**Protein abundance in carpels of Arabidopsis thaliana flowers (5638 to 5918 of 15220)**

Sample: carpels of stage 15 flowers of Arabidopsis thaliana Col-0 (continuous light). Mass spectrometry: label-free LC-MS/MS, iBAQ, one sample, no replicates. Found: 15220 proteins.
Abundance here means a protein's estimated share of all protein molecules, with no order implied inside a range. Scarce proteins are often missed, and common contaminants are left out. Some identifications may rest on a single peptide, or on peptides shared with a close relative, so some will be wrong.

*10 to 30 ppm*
gene	accession	protein_name
A39	Q9S9K4	Aspartic proteinase 39
AAP3	Q39134	Amino acid permease 3
ABCI21	Q9XF19	ABC transporter I family member 21
ACA1	Q37145	Calcium-transporting ATPase 1
AEE9	Q9LPK6	Probable acyl-activating enzyme 9
AGL5	P29385	Agamous-like MADS-box protein AGL5
AHL	Q38945	3',5'-bisphosphate nucleotidase AHL
ALN	Q94AP0	Allantoinase
AP3M	F4I562	AP-3 complex subunit mu
APG3	Q8RX79	Peptide chain release factor APG3, chloroplastic
APSR1	A0A178VBJ0	Protein ALTERED PHOSPHATE STARVATION RESPONSE 1
ARAD1	Q6DBG8	Probable arabinosyltransferase ARAD1
ARF6	Q9ZTX8	Auxin response factor 6
ASG2	Q94BQ3	Protein ALTERED SEED GERMINATION 2
ASK18	Q9SY65	SKP1-like protein 18
At1g02813	AT1G02813	Uncharacterized protein
At1g04970	Q9MAU5	Putative BPI/LBP family protein At1g04970
At1g04990	Q94AD9	Zinc finger CCCH domain-containing protein 3
At1g05540	AT1G05540	KIB1-4 beta-propeller domain-containing protein
At1g06350	Q9LMI4	Delta-9 desaturase-like 4 protein
At1g08040	AT1G08040	Trimethylguanosine synthase (DUF707)
At1g09800	AT1G09800	tRNA pseudouridine synthase
At1g12330	AT1G12330	Cyclin-dependent kinase-like protein
At1g12460	C0LGE4	Probable LRR receptor-like serine/threonine-protein kinase At1g12460
At1g15280	AT1G15280	Uncharacterized protein At1g15280
At1g17350	Q9LQI7	Probable complex I intermediate-associated protein 30
At1g18850	AT1G18850	Uncharacterized protein
At1g19240	AT1G19240	T29M8.11
At1g19430	Q9LN50	Probable methyltransferase PMT28
At1g19450	Q93YP9	Sugar transporter ERD6-like 4
At1g19500	AT1G19500	Uncharacterized protein
At1g20540	AT1G20540	Transducin/WD40 repeat-like superfamily protein
At1g21500	AT1G21500	(thale cress) hypothetical protein
At1g25420	AT1G25420	Uncharacterized protein At1g25420
At1g26170	AT1G26170	ARM repeat superfamily protein
At1g27435	AT1G27435	Uncharacterized protein
At1g29030	AT1G29030	Apoptosis inhibitory protein 5 (API5)
At1g53345	AT1G53345	DHHA1 domain protein
At1g56145	AT1G56145	non-specific serine/threonine protein kinase
At1g57770	AT1G57770	FAD/NAD(P)-binding oxidoreductase family protein
At1g59710	AT1G59710	Actin cross-linking protein (DUF569)
At1g60990	Q681Y3	Putative transferase At1g60990, chloroplastic
At1g65000	AT1G65000	At1g65000
AT1G67580	AT1G67580	
At1g72175	AT1G72175	E3 ubiquitin-protein ligase RNF170-like protein (DUF 1232)
At1g72740	F4IEY4	Telomere repeat-binding factor 5
At1g74640	AT1G74640	Alpha/beta-Hydrolases superfamily protein
At1g76020	AT1G76020	Thioredoxin-like fold domain-containing protein
At1g76200	Q8LDK3	NADH dehydrogenase [ubiquinone] 1 beta subcomplex subunit 2
At1g77260	Q94KE1	Probable methyltransferase PMT10
At1g78260	AT1G78260	RNA-binding (RRM/RBD/RNP motifs) family protein
At1g79720	AT1G79720	(thale cress) hypothetical protein
At1g80530	AT1G80530	Major facilitator superfamily protein
At2g01070	AT2G01070	Lung seven transmembrane receptor family protein
At2g06010	AT2G06010	AT2G06010 protein
At2g17972	AT2G17972	Expressed protein
At2g19880	AT2G19880	ceramide glucosyltransferase
At2g21385	AT2G21385	Uncharacterized protein
At2g24205	AT2G24205	ECA1 gametogenesis related family protein
At2g34300	Q0WT31	Probable methyltransferase PMT25
At2g35250	AT2G35250	NEP-interacting protein, putative (DUF239)
At2g35900	AT2G35900	Mal d 1-associated protein
At2g36885	AT2G36885	Expressed protein
At2g38180	O80443	GDSL esterase/lipase At2g38180
At2g40430	O22892	Ribosome biogenesis protein NOP53
At2g41900	P93755	Zinc finger CCCH domain-containing protein 30
At2g44560	Q8S8Q4	Endoglucanase 14
At3g01380	AT3G01380	GPI ethanolamine phosphate transferase 1
At3g03320	AT3G03320	ASCH domain-containing protein
At3g03570	AT3G03570	(thale cress) hypothetical protein
At3g04490	AT3G04490	Exportin-4
At3g04650	AT3G04650	AT3g04650/F7O18_13
At3g10030	AT3G10030	UMP kinase
AT3G12915	AT3G12915	
At3g13990	AT3G13990	GBF-interacting protein 1 N-terminal domain-containing protein
At3g14075	AT3G14075	Uncharacterized protein At3g14075
AT3G15480	AT3G15480	
At3g16565	AT3G16565	Threonyl and alanyl tRNA synthetase second additional domain-containing protein
At3g18390	AT3G18390	EMB1865
At3g19508	Q1G3M2	LYR motif-containing protein At3g19508
At3g20350	AT3G20350	Actin cytoskeleton-regulatory complex pan-like protein
At3g23020	Q9LS88	Pentatricopeptide repeat-containing protein At3g23020
At3g25680	AT3G25680	SLH domain protein
At3g28760	AT3G28760	3-dehydroquinate synthase
At3g47000	AT3G47000	Glycosyl hydrolase family protein
At3g47120	Q9SD61	Zinc finger CCCH domain-containing protein 42
At3g51950	Q9SV09	Zinc finger CCCH domain-containing protein 46
At3g52050	AT3G52050	Uncharacterized protein At3g52050
At3g59390	AT3G59390	SREBP regulating gene protein
At3g60480	AT3G60480	StAR lipid transfer-like protein
At3g61520	Q9M316	Pentatricopeptide repeat-containing protein At3g61520, mitochondrial
At4g04320	AT4G04320	Malonyl-CoA decarboxylase family protein
At4g05090	Q9M0Y6	Putative 3'(2'),5'-bisphosphate nucleotidase, mitochondrial
At4g06599	Q8W3M6	Ubiquitin-like domain-containing CTD phosphatase
At4g08960	AT4G08960	Serine/threonine-protein phosphatase 2A activator
At4g13710	Q944R1	Probable pectate lyase 15
At4g14600	Q8VXX9	Bet1-like protein At4g14600
At4g15420	AT4G15420	Ubiquitin fusion degradation UFD1 family protein
At4g15545	Q93W28	Uncharacterized protein At4g15545
At4g15630	Q8L8Z1	CASP-like protein 1E1
At4g18593	Q570P7	Probable inactive dual specificity protein phosphatase-like At4g18593
At4g27595	F4JJP1	WEB family protein At4g27595, chloroplastic
At4g28100	Q9SUC9	Uncharacterized GPI-anchored protein At4g28100
At4g28200	AT4G28200	Uncharacterized protein At4g28200
At4g29590	AT4G29590	S-adenosyl-L-methionine-dependent methyltransferases superfamily protein
At4g32170	AT4G32170	(thale cress) hypothetical protein
At4g34220	Q94C77	Receptor protein kinase-like protein At4g34220
At4g37820	AT4G37820	Transmembrane protein
At4g38225	AT4G38225	Glycerol kinase
At5g06480	AT5G06480	At5g06480
At5g07910	AT5G07910	Leucine-rich repeat (LRR) family protein
At5g08650	Q9FNM5	Translation factor GUF1 homolog, chloroplastic
AT5G10200	AT5G10200	
At5g11330	AT5G11330	FAD-binding domain-containing protein
At5g11680	AT5G11680	Classical AGP protein
At5g16930	AT5G16930	AAA+ ATPase domain-containing protein
At5g18230	AT5G18230	Uncharacterized protein At5g18230
At5g25340	AT5G25340	SNRNP25 ubiquitin-like domain-containing protein
At5g27980	Q8GWT7	Late embryogenesis abundant protein 47
At5g30490	AT5G30490	(thale cress) hypothetical protein
At5g42660	AT5G42660	TOD1/MUCI70 glycosyltransferase-like domain-containing protein
At5g42765	AT5G42765	Uncharacterized protein
At5g44860	AT5G44860	(thale cress) hypothetical protein
At5g45020	AT5G45020	AT5g45020/K21C13_21
At5g45880	AT5G45880	At5g45880
AT5G48240	AT5G48240	
At5g49210	AT5G49210	AT5g49210/K21P3_8
At5g54855	AT5G54855	AT1g27100/T7N9_16
At5g59210	AT5G59210	Myosin heavy chain-like protein
At5g61450	AT5G61450	P-loop containing nucleoside triphosphate hydrolases superfamily protein
ATHX	Q8LD49	Thioredoxin X, chloroplastic
ATILP1	AT1G17210	
ATXR2	Q5PP37	Histone-lysine N-methyltransferase ATXR2
B''DELTA	Q9SLI8	Probable serine/threonine protein phosphatase 2A regulatory subunit B''delta
BAM9	Q8VYW2	Inactive beta-amylase 9
BT1	Q9SUV1	Adenine nucleotide transporter BT1, chloroplastic/mitochondrial
BZIP18	O22873	bZIP transcription factor 18
CAF1-7	Q9SKZ2	Probable CCR4-associated factor 1 homolog 7
CBP60C	C0SV51	Calmodulin-binding protein 60 C
CEP1	Q9FGR9	KDEL-tailed cysteine endopeptidase CEP1
CHER1	Q94AN2	Choline transporter protein 1
CML12	P25071	Calmodulin-like protein 12
CML26	Q9C9U8	Probable calcium-binding protein CML26
COX19-2	AT1G69750	
CP12-2	Q9LZP9	Calvin cycle protein CP12-2, chloroplastic
CRYD	Q84KJ5	Cryptochrome DASH, chloroplastic/mitochondrial
CURT1C	Q9M812	Protein CURVATURE THYLAKOID 1C, chloroplastic
CYP95	Q8RWY7	Peptidyl-prolyl cis-trans isomerase CYP95
DDM1	Q9XFH4	ATP-dependent DNA helicase DDM1
DIR15	F4JUF8	Dirigent protein 15
DJA6	Q9SJZ7	Chaperone protein dnaJ A6, chloroplastic
DLD	Q94AX4	D-lactate dehydrogenase [cytochrome], mitochondrial
DRP1B	Q84XF3	Phragmoplastin DRP1B
DRT111	P42698	DNA-damage-repair/toleration protein 111
ECA3	Q9SY55	Calcium-transporting ATPase 3, endoplasmic reticulum-type
ELD1	Q9C9Z9	Glycosyltransferase-like KOBITO 1
ELM1	Q93YN4	Mitochondrial fission protein ELM1
EML4	Q08A72	Protein EMSY-LIKE 4
ENP1	Q8RWS4	Bystin
EXO84C	Q9SY60	Exocyst complex component EXO84C
EXPA10	Q9LDR9	Expansin-A10
FTSHI1	O22993	Probable inactive ATP-dependent zinc metalloprotease FTSHI 1, chloroplastic
GATC	F4JV80	Glutamyl-tRNA(Gln) amidotransferase subunit C, chloroplastic/mitochondrial
GCS1	F4HTM3	Mannosyl-oligosaccharide glucosidase GCS1
GET3D	Q6DYE4	ATPase GET3D, chloroplastic
GLCNAC1PUT2	O64765	UDP-N-acetylglucosamine diphosphorylase 2
GR1	Q9ZRT1	Protein gamma response 1
GSTF12	Q9FE46	Glutathione S-transferase F12
HIC	Q9ZUZ0	3-ketoacyl-CoA synthase 13
HMA1	Q9M3H5	Probable cadmium/zinc-transporting ATPase HMA1, chloroplastic
HMGB10	Q9LTT3	High mobility group B protein 10
HMGB6	Q9SUP7	High mobility group B protein 6
HMGCL	O81027	Hydroxymethylglutaryl-CoA lyase, mitochondrial
HOL3	Q6AWU6	Probable thiol methyltransferase 2
HOZ	Q8LDU1	Non-canonical heme oxygenase HOZ, chloroplastic
HSFA1B	O81821	Heat stress transcription factor A-1b
HVA22C	Q9S784	HVA22-like protein c
INT4	O23492	Inositol transporter 4
IPI:F1	IPI:F1	
IRX14	Q8L707	Beta-1,4-xylosyltransferase IRX14
JMJ24	F4HZD1	E3 ubiquitin-protein ligase JMJ24
LCR19	P82733	Defensin-like protein 183
LTPG11	Q9ZQI8	Non-specific lipid transfer protein GPI-anchored 11
LTPG9	Q1PFD8	Non-specific lipid transfer protein GPI-anchored 9
MAA3	B6SFA4	Probable helicase MAGATAMA 3
MAMYB	Q9ASQ2	Transcription factor MAMYB
MAP70.2	Q8L7S4	Microtubule-associated protein 70-2
MDC12.19	Q6GKV1	Protein GET4
MED17	F4K460	Mediator of RNA polymerase II transcription subunit 17
MED25	Q7XYY2	Mediator of RNA polymerase II transcription subunit 25
MES14	Q9FVW3	Putative methylesterase 14, chloroplastic
MES17	Q9SG92	Methylesterase 17
Mge1	Q9FLP3	GrpE protein homolog 1, mitochondrial
MINE1	Q9C4Z7	Cell division topological specificity factor homolog, chloroplastic
MOS14	Q8GUL2	Transportin MOS14
MPK7	Q39027	Mitogen-activated protein kinase 7
MRG1	Q94C32	Protein MRG1
MUB1	Q9MAB9	Membrane-anchored ubiquitin-fold protein 1
NANA	Q9LTW4	Aspartic proteinase NANA, chloroplast
NDC1	Q8GXR9	Alternative NAD(P)H-ubiquinone oxidoreductase C1, chloroplastic/mitochondrial
NOC2	Q9ZPV5	Nucleolar complex-associated protein 2
NPC1	Q8L7Y9	Non-specific phospholipase C1
NPF8.2	Q9LFB8	Protein NRT1/ PTR FAMILY 8.2
NRPB4	O48890	DNA-directed RNA polymerase II subunit 4
NUDT15	Q8GYB1	Nudix hydrolase 15, mitochondrial
NUDT2	Q94B74	Nudix hydrolase 2
NUP88	Q9FFK6	Nuclear pore complex protein NUP88
OEP21A	Q6ID99	Outer envelope pore protein 21A, chloroplastic
OFUT27	Q8GZ81	O-fucosyltransferase 27
OM64	F4KCL7	Outer envelope protein 64, mitochondrial
OSB3	Q8GWJ4	Protein OSB3, chloroplastic/mitochondrial
OXA1	Q42191	Mitochondrial inner membrane protein OXA1
PAD2	O24616	Proteasome subunit alpha type-7-B
PAI2	Q42527	N-(5'-phosphoribosyl)anthranilate isomerase 2, chloroplastic
PDIL1-5	A3KPF5	Protein disulfide isomerase-like 1-5
PGL2	Q8LG70	Probable 6-phosphogluconolactonase 2
PGPS1	O80952	CDP-diacylglycerol--glycerol-3-phosphate 3-phosphatidyltransferase 1, chloroplastic/mitochondrial
PHB4	Q9LK25	Prohibitin-4, mitochondrial
PI4KA1	Q9SXA1	Phosphatidylinositol 4-kinase alpha 1
PLDGAMMA1	Q9T053	Phospholipase D gamma 1
PME12	O48711	Probable pectinesterase/pectinesterase inhibitor 12
PP2A2	Q07098	Serine/threonine-protein phosphatase PP2A-2 catalytic subunit
PPX1	P48529	Serine/threonine-protein phosphatase PP-X isozyme 1
PRA1B3	Q9FLB6	PRA1 family protein B3
PRN2	Q9ZW82	Pirin-like protein 2
PUMP4	Q9SB52	Mitochondrial uncoupling protein 4
RABA5A	Q9FGK5	Ras-related protein RABA5a
RABE1E	Q9SF91	Ras-related protein RABE1e
RGLG2	Q9LY87	E3 ubiquitin-protein ligase RGLG2
RH30	Q8W4R3	DEAD-box ATP-dependent RNA helicase 30
RH50	Q8GUG7	DEAD-box ATP-dependent RNA helicase 50
RL2	Q9SIJ5	Protein RADIALIS-like 2
RLT2	Q9FFH1	Homeobox-DDT domain protein RLT2
RNC1	Q9SZV0	Ribonuclease III domain-containing protein RNC1, chloroplastic
RNS3	P42815	Ribonuclease 3
RPS25D	Q8GYL5	Small ribosomal subunit protein eS25x
SARD4	Q9FLY0	Protein SAR DEFICIENT 4
SBT1.2	O64495	Subtilisin-like protease SBT1.2
SCYL2B	Q9C9H8	SCY1-like protein 2 B
SDHAF2	Q9FI44	Succinate dehydrogenase assembly factor 2, mitochondrial
SIA1	Q8VZJ0	Sialyltransferase-like protein 1
SKL1	Q9LW20	Probable inactive shikimate kinase like 1, chloroplastic
SOT11	Q8RV79	Cytosolic sulfotransferase 11
SRK2D	Q39192	Serine/threonine-protein kinase SRK2D
SRK2I	Q39193	Serine/threonine-protein kinase SRK2I
SRM1	Q9FNN6	Transcription factor SRM1
SS3	F4IAG2	Starch synthase 3, chloroplastic/amyloplastic
STN8	Q9LZV4	Serine/threonine-protein kinase STN8, chloroplastic
STP4	Q39228	Sugar transport protein 4
STP6	Q9SFG0	Sugar transport protein 6
STY13	Q9ZQ31	Serine/threonine-protein kinase STY13
SUB1	AT4G08810	
SUC1	Q39232	Sucrose transport protein SUC1
SULTR3;1	Q9SV13	Sulfate transporter 3.1
SUVH3	Q9C5P4	Histone-lysine N-methyltransferase, H3 lysine-9 specific SUVH3
SUVH6	Q8VZ17	Histone-lysine N-methyltransferase, H3 lysine-9 specific SUVH6
SWI3D	Q8VY05	SWI/SNF complex subunit SWI3D
SYP43	Q9SUJ1	Syntaxin-43
TAF12B	Q940A7	Transcription initiation factor TFIID subunit 12b
TFCC	Q9SMR2	Tubulin-folding cofactor C
THAL	Q8L3P4	Protein THALLO
TL20.3	Q8H1Q1	Thylakoid lumenal protein TL20.3, chloroplastic
TMN10	Q8RWW1	Transmembrane 9 superfamily member 10
TON1B	Q9FQ24	Protein TONNEAU 1b
TOR	Q9FR53	Serine/threonine-protein kinase TOR
TTM3	Q9SIY3	Triphosphate tunnel metalloenzyme 3
UBP10	Q9ZSB5	Ubiquitin carboxyl-terminal hydrolase 10
UGT71D1	O82383	UDP-glycosyltransferase 71D1
ULP2B	Q8L7S0	Probable ubiquitin-like-specific protease 2B
UMK2	Q6NMK6	Probable UMP-CMP kinase 2
VCR	Q9LTT9	Varicose-related protein
VDE1	Q39249	Violaxanthin de-epoxidase, chloroplastic
VHA-c''1	Q9SZY7	V-type proton ATPase subunit c''1
VIL1	Q9LHF5	VIN3-like protein 1
VIP5	Q9C950	Protein RTF1 homolog
VPS2.2	Q0WTY4	Vacuolar protein sorting-associated protein 2 homolog 2
XERO2	P42758	Dehydrin Xero 2
XI-1	Q39160	Myosin-5
XI-K	F4K5J1	Myosin-17
XRCC4	Q682V0	DNA repair protein XRCC4
YSL6	Q6R3K6	Probable metal-nicotianamine transporter YSL6